== CMP (entries 1 to 190 of 380) ==

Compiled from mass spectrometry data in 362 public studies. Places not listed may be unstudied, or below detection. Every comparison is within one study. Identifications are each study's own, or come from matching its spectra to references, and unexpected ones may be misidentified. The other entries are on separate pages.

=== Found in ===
liver (Mus musculus) | 25 studies
feces (Mus musculus) | 13 studies
cecal contents (Mus musculus) | 7 studies
cultured cells (Staphylococcus aureus) | 7 studies
heart (Mus musculus) | 6 studies
cultured cells (Escherichia coli) | 5 studies
feces (Homo sapiens) | 5 studies
blood serum (Mus musculus) | 5 studies
rumen fluid (Bos taurus) | 4 studies
head (Drosophila melanogaster) | 4 studies
brain (Mus musculus) | 4 studies
colon (Mus musculus) | 4 studies
blood plasma (Mus musculus) | 4 studies
bone marrow-derived macrophages (Mus musculus) | 4 studies
longissimus dorsi muscle (Ovis aries) | 4 studies
liver (Rattus norvegicus) | 4 studies
cultured cells (Salmonella enterica) | 4 studies
cecal contents (Gallus gallus) | 3 studies
cerebral cortex (Mus musculus) | 3 studies
bone marrow-derived dendritic cells (Mus musculus) | 3 studies
hippocampus (Mus musculus) | 3 studies
gastrocnemius muscle (Mus musculus) | 3 studies
milk (Bos taurus) | 2 studies
intestinal contents (Cyprinus carpio) | 2 studies
liver (Eleutheronema tetradactylum) | 2 studies
root (Glycine max) | 2 studies
cultured cells (Helicobacter pylori) | 2 studies
HEK293 cells (Homo sapiens) | 2 studies
colon (Homo sapiens) | 2 studies
HepG2 cells (Homo sapiens) | 2 studies
MDA-MB-231 cells (Homo sapiens) | 2 studies
U2OS cells (Homo sapiens) | 2 studies
AGS cells (Homo sapiens) | 2 studies
breast milk (Homo sapiens) | 2 studies
cultured cells (Klebsiella pneumoniae) | 2 studies
cultured cells (Komagataella phaffii) | 2 studies
lung (Mus musculus) | 2 studies
tumor-associated macrophages (Mus musculus) | 2 studies
RAW264.7 cells (Mus musculus) | 2 studies
quadriceps muscle (Mus musculus) | 2 studies
kidney (Mus musculus) | 2 studies
liver (Oncorhynchus mykiss) | 2 studies
cecal contents (Rattus norvegicus) | 2 studies
esophagus (Rattus norvegicus) | 2 studies
cultured cells (Saccharomyces cerevisiae) | 2 studies
immature Sertoli cells (Sus scrofa) | 2 studies
bloodstream form (Trypanosoma brucei) | 2 studies
cultured cells (Acidithiobacillus ferrooxidans) | 1 study
salivary gland (Aedes aegypti) | 1 study
cultured cells (Aeromonas veronii) | 1 study
skin (Ahaetulla prasina) | 1 study
cultured cells (Alexandrium pacificum) | 1 study
jejunal contents (Anas platyrhynchos) | 1 study
embryo (Anopheles gambiae) | 1 study
brain (Apis mellifera) | 1 study
liver (Aquarana catesbeiana) | 1 study
root (Arabidopsis thaliana) | 1 study
leaf (Arabidopsis thaliana) | 1 study
leaf (Arabidopsis thaliana with Pseudomonas syringae) | 1 study
mycelium (Aspergillus fumigatus) | 1 study
polyp (Aurelia coerulea) | 1 study
polyp (Aurelia coerulea with Bacillus paramycoides) | 1 study
cultured cells (Auxenochlorella pyrenoidosa) | 1 study
coelomic fluid (Azumapecten farreri) | 1 study
taproot (Beta vulgaris) | 1 study
brain (Bombus terrestris) | 1 study
whole organism (Bombyx mori) | 1 study
whole larva (Bombyx mori) | 1 study
lung (Bos grunniens) | 1 study
milk (Bos grunniens) | 1 study
jejunum (Bos grunniens) | 1 study
jejunum (Bos grunniens with Escherichia coli) | 1 study
jejunum (Bos grunniens with Escherichia coli with Pediococcus pentosaceus) | 1 study
feces (Bos taurus) | 1 study
rectal contents (Bos taurus) | 1 study
colostrum (Bos taurus) | 1 study
milk (Camelus bactrianus) | 1 study
cultured cells (Candida albicans) | 1 study
ovary (Canis lupus familiaris) | 1 study
skeletal muscle (Capra hircus) | 1 study
rectal contents (Capra hircus) | 1 study
rumen fluid (Capra hircus) | 1 study
milk (Capra hircus) | 1 study
ovary (Capra hircus) | 1 study
uterus (Capra hircus) | 1 study
antler tip mesenchyme (Cervus nippon) | 1 study
cultured cells (Chlamydomonas reinhardtii) | 1 study
cultured cells (Chlorella) | 1 study
cultured cells (Chlorella sp.) | 1 study
Vero cells (Chlorocebus aethiops) | 1 study
cultured cells (Chromochloris zofingiensis) | 1 study
visceral mass (Corbicula fluminea) | 1 study
sperm (Crassostrea gigas) | 1 study
oocytes (Crassostrea gigas) | 1 study
CHO cells (Cricetulus griseus) | 1 study
root (Cucurbita pepo) | 1 study
xylem (Dalbergia odorifera) | 1 study
whole body (Drosophila melanogaster) | 1 study
muscle (Drosophila melanogaster) | 1 study
intestine (Eleutheronema tetradactylum) | 1 study
cultured cells (Enterococcus faecalis) | 1 study
epidermis (Epinephelus fuscoguttatus x Epinephelus lanceolatus) | 1 study
cultured cells (Euglena gracilis) | 1 study
lung (Gallus gallus) | 1 study
lung (Gallus gallus with Avian orthoavulavirus 1) | 1 study
breast muscle (Gallus gallus) | 1 study
cecum (Gallus gallus) | 1 study
jejunal contents (Gallus gallus) | 1 study
liver (Gallus gallus) | 1 study
subcutaneous adipose tissue (Gallus gallus domesticus) | 1 study
leaf (Ginkgo biloba) | 1 study
mycelium (Glomerella cingulata) | 1 study
leaf (Glycine max) | 1 study
seed (Glycine max) | 1 study
stem (Glycine max) | 1 study
erythroblasts (Homo sapiens) | 1 study
Ect1/E6E7 cells (Homo sapiens) | 1 study
SiHa cells (Homo sapiens) | 1 study
liver (Homo sapiens) | 1 study
HONE-1 cells (Homo sapiens) | 1 study
myometrium (Homo sapiens) | 1 study
HAP1 cells (Homo sapiens) | 1 study
colorectal tumor (Homo sapiens) | 1 study
carotid atherosclerotic plaque (Homo sapiens) | 1 study
vaginal secretion (Homo sapiens) | 1 study
vagina (Homo sapiens) | 1 study
brain organoids (Homo sapiens) | 1 study
Huh7 cells (Homo sapiens) | 1 study
H1792 cells (Homo sapiens) | 1 study
colostrum (Homo sapiens) | 1 study
HK-2 cells (Homo sapiens) | 1 study
diabetic foot ulcer (Homo sapiens with Staphylococcus aureus) | 1 study
THLE-2 cells (Homo sapiens) | 1 study
monocytes (Homo sapiens) | 1 study
CD14+ monocytes (Homo sapiens) | 1 study
tear fluid (Homo sapiens) | 1 study
seminal plasma (Homo sapiens) | 1 study
platelets (Homo sapiens) | 1 study
glioma cells (Homo sapiens) | 1 study
pluripotent stem cells (Homo sapiens) | 1 study
definitive endoderm (Homo sapiens) | 1 study
podocytes (Homo sapiens) | 1 study
AGS cells (Homo sapiens with Helicobacter pylori) | 1 study
AGS cells (Homo sapiens with Helicobacter pylori with Latilactobacillus sakei) | 1 study
breast (Homo sapiens) | 1 study
bronchial epithelial lining fluid (Homo sapiens) | 1 study
Ramos cells (Homo sapiens) | 1 study
ARPE-19 cells (Homo sapiens) | 1 study
B cells (Homo sapiens) | 1 study
B cells (Homo sapiens with Human gammaherpesvirus 4) | 1 study
PC-3M cells (Homo sapiens) | 1 study
Calu-3 cells (Homo sapiens) | 1 study
urine (Homo sapiens) | 1 study
skin (Homo sapiens) | 1 study
HEK293T cells (Homo sapiens) | 1 study
patient-derived xenograft tumor (Homo sapiens with Mus musculus) | 1 study
breast tumor (Homo sapiens) | 1 study
sputum (Homo sapiens) | 1 study
leukocytes (Homo sapiens) | 1 study
U-87 MG cells (Homo sapiens) | 1 study
MIA PaCa-2 cells (Homo sapiens) | 1 study
uterine fluid (Homo sapiens) | 1 study
SCC13 cells (Homo sapiens) | 1 study
semen (Homo sapiens) | 1 study
MCF-7 cells (Homo sapiens) | 1 study
NCI-H295R cells (Homo sapiens) | 1 study
activated T cells (Homo sapiens) | 1 study
milk (Homo sapiens) | 1 study
small cell lung cancer cells (Homo sapiens) | 1 study
Lu-139 xenograft tumor (Homo sapiens with Mus musculus) | 1 study
xenograft tumor (Homo sapiens with Mus musculus) | 1 study
glioblastoma xenograft (Homo sapiens with Mus musculus) | 1 study
H9 embryonic stem cells (Homo sapiens) | 1 study
regulatory T cells (Homo sapiens) | 1 study
ascending aorta (Homo sapiens) | 1 study
colorectum (Homo sapiens) | 1 study
786-O cells (Homo sapiens) | 1 study
red blood cells (Homo sapiens) | 1 study
THP-1 cells (Homo sapiens) | 1 study
pancreas (Homo sapiens) | 1 study
Panc 10.05 cells (Homo sapiens) | 1 study
ISE6 cells (Ixodes scapularis) | 1 study
ISE6 cells (Ixodes scapularis with Anaplasma phagocytophilum) | 1 study
ISE6 cells (Ixodes scapularis with Borrelia burgdorferi) | 1 study
ISE6 cells (Ixodes scapularis with Rickettsia buchneri) | 1 study
bud (Lycium barbarum) | 1 study
forewing (Lycorma delicatula) | 1 study
colon (Macaca fascicularis) | 1 study
seed (Medicago truncatula) | 1 study
cultured cells (Microcystis aeruginosa) | 1 study